Taurolithocholic acid 3-sulfate

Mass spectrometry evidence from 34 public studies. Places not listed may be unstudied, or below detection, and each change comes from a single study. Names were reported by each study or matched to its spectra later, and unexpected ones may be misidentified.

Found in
- blood plasma (Homo sapiens) | 14 studies
- blood serum (Homo sapiens) | 9 studies
- feces (Homo sapiens) | 5 studies
- urine (Homo sapiens) | 4 studies
- feces (Felis catus) | 1 study
- meconium (Homo sapiens) | 1 study
- pancreas (Homo sapiens) | 1 study
- liver (Mus musculus) | 1 study
- ileal contents (Rattus norvegicus) | 1 study
- cecal content (Rattus norvegicus) | 1 study
- blood serum (Rattus norvegicus) | 1 study

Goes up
- human blood plasma; Parkinson's disease vs healthy controls: 2.1× (n=20)

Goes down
- fasting blood plasma of adults in an inpatient feeding trial; ultra-processed diet vs unprocessed diet (2 weeks each, crossover): 3.9× (n=20)
- human EDTA blood plasma from adults in HLA-identical sibling stem cell transplant pairs; acute GVHD onset vs no GVHD (day 90), allogeneic stem cell transplant recipients: 4.5× (n=26)
- human EDTA blood plasma from adults in HLA-identical sibling stem cell transplant pairs; transplant recipients at acute GVHD onset vs healthy sibling donors: 3.1× (n=26)
- feces of human infants at risk of allergy; 6 months vs baseline (under 16 weeks), vaginally delivered non-allergic infants: 5× (n=39)
- feces of human infants; cholestatic jaundice vs impaired hepatic function: 1.6× (n=25)
- flash-frozen stool of human infants admitted to neonatal intensive care; second vs first sampling time point (about 3 weeks later): 4.6× (n=16)
- urine (spot and 24-h) of adults in an inpatient feeding trial; ultra-processed diet vs unprocessed diet (2 weeks each, crossover): 3.3× (n=20)